**Metabolites in feces of healthy laboratory mice (positive-ion LC-MS)**

Fresh fecal pellets were collected from untreated mice that served as healthy controls in a dextran sulfate sodium (DSS) colitis study. Metabolites were extracted with cold methanol and profiled by untargeted reverse-phase LC-MS in positive ion mode. Fecal metabolites come from diet, host secretions and shed cells, and the gut microbiota.

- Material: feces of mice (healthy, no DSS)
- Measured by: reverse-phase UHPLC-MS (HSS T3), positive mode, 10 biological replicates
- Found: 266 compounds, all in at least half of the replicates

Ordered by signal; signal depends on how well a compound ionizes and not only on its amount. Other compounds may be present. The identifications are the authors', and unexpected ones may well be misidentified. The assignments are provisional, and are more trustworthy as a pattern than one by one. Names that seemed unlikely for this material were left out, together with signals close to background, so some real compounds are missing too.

- LPC 16:0
- LPC 18:0
- Isoleucine
- LPC 18:1
- 3-Hydroxy-12-oxocholanoic acid
- Tyrosine
- Leu-Pro
- LPE 16:0
- Proline
- Sphingosine
- Tryptophan
- LPC 18:2
- Pantothenic acid
- Citrulline
- Deoxyadenosine
- Cer 18:1;O2/16:0
- Phe-Pro
- Urobilin
- Hypoxanthine
- LPC 16:1
- Valine
- SM 18:1;O2/16:0
- 7-Ketodeoxycholic acid
- Methionine
- LPC 17:0
- Val-Pro
- Val-Leu
- N-Acetylglucosamine
- 12,13-DiHOME
- Val-Val
- Alanine
- Tyr-Pro
- LPC 20:1
- Leu-Val
- Ile-Glu
- LPE 20:4
- MG 18:1
- Spermidine
- N-Acetylneuraminic acid
- Lysine
- Dimethylarginine
- Lys-Pro
- Phytosphingosine
- Ile-Thr
- LPC 14:0
- Sphinganine
- Uracil
- LPC 15:0
- Gly-Leu
- LPE 18:2
- Lys-Ile
- Thr-Leu
- Thr-Pro
- Val-Thr
- Palmitoylethanolamide
- Ala-Leu
- gamma-Glu-Leu
- N-Acetylmuramic acid
- Gly-Ile
- Ile-Ser
- Ala-Pro
- Gln-Ile
- LPC 20:2
- Sucrose
- Arg-Pro
- Taurohyocholic acid
- His-Pro
- Trp-Pro
- Ser-Phe
- Lys-Leu
- Leu-Ala
- Glycerophosphocholine
- LPC 20:4
- MG 16:0
- 5-Hydroxyindoleacetic acid
- gamma-Glu-Val
- Leu-Glu
- Ile-Gly
- Ile-Ala
- Thr-Glu
- N1-Acetylspermidine
- Riboflavin
- Lys-Val
- Leu-Asp
- Ser-Ile
- Pseudouridine
- PC 32:2
- Tyr-Val
- Stearoyl ethanolamide
- Imidazolepropionic acid
- Guanine
- Pro-Asp
- Leu-Arg
- Ala-Val
- Ser-Val
- His-Leu
- Asp-Ala
- Methionine sulfoxide
- Leu-Thr
- Ser-Glu
- Glu-Tyr
- Glu-Val
- Asn-Leu
- Phe-Ile
- Asn-Ile
- Gly-Tyr
- Gln-Leu
- Gly-Val
- Creatinine
- Met-Pro
- Pro-Ser
- CAR 16:0
- LPC 22:6
- Val-Met
- Arg-Leu
- Taurodeoxycholic acid
- Glu-Ile
- His-Ile
- Ala-Phe
- Taurocholic acid
- Deoxycytidine
- N6-Acetyllysine
- Lys-Phe
- Val-Ala
- 2-Aminoadipic acid
- Met-Gly
- Thr-Gln
- Carnitine
- Thr-Thr
- Ile-Trp
- Ile-Asn
- Asn-Glu
- MG 18:2
- Lys-Gly
- Indole-3-carboxaldehyde
- N2-Acetylornithine
- Gly-Pro
- LPC 18:3
- Phe-Gly
- CAR 2:0
- Gln-Val
- Val-Trp
- Asn-Phe
- N-Acetylhistidine
- Gly-Trp
- Arg-Ile
- Ala-Tyr
- LPC 20:3
- Ser-Pro
- LPE 22:6
- Glu-Leu
- N-Acetylarginine
- Tyr-Ile
- N-Acetylmethionine
- Asp-Leu
- Phe-Ala
- Gln-Phe
- Pro-Asn
- Oxindole
- Leu-Trp
- Phe-Phe
- Leu-Gln
- Cytosine
- Val-Arg
- Soyasapogenol A
- His-Val
- Ala-Gln
- Met-Val
- Ornithine
- Hyodeoxycholic acid
- Biotin
- Glu-Ala
- Arg-Phe
- Asn-Val
- Phe-Tyr
- Ser-Trp
- Ala-Ala
- Histidine
- Thr-Trp
- Ile-Gln
- Spermine
- Asp-Ile
- Ala-Trp
- Leu-Lys
- Lys-Ala
- Asn-Tyr
- Pro-His
- Tyr-Phe
- Trp-Leu
- Pro-Pro
- Arg-Val
- Ala-Met
- His-Phe
- Met-Phe
- Glycine
- Phe-Met
- Val-Gln
- Ser-Lys
- Trp-Val
- Enterolactone
- N8-Acetylspermidine
- Met-Thr
- Pro-Gln
- Trp-Gly
- Leu-Phe
- CAR 3:0
- Trp-Glu
- Lys-Tyr
- Ile-Phe
- Tryptamine
- N-Acetylphenylalanine
- Thr-Lys
- N-Acetylcadaverine
- Glu-Phe
- N-Acetylputrescine
- Asn-Trp
- Met-Tyr
- Asp-Glu
- Kynurenine
- Gln-Tyr
- 5'-Methylthioadenosine
- Phe-Gln
- Biliverdin
- Val-Asn
- Phe-Trp
- Arg-Ala
- LPC 20:5
- Ser-Met
- Val-His
- Trp-Thr
- Trp-Ala
- Phosphocholine
- Lys-Gln
- Cyclo(Leu-Pro)
- Daidzein
- Arg-Tyr
- Indole-3-acetic acid
- Dihydrouracil
- Trp-Phe
- Asp-Tyr
- Indole-3-propionic acid
- Anthranilic acid
- Trp-Ser
- Trp-Asp
- Lys-Lys
- Val-Lys
- Pro-Met
- Asp-Phe
- 4-Guanidinobutanoic acid
- Pyridoxal
- Phe-Lys
- Cadaverine
- DG 16:0_18:3
- Phenethylamine
- Serotonin
- Tyr-Leu
- CAR 4:0
- Trp-Ile
- CAR 5:0
- 2-Methylbutyrylcarnitine
- Pro-Trp
- Met-Leu
- Genistin
- Tyr-Asn
- DG 18:2_18:3
- Tyramine

Lysophosphatidylcholines lead the list, followed by free amino acids such as isoleucine and tyrosine and many proline-containing dipeptides. Bile acid derivatives and the bacterially derived bilirubin product urobilin are also prominent.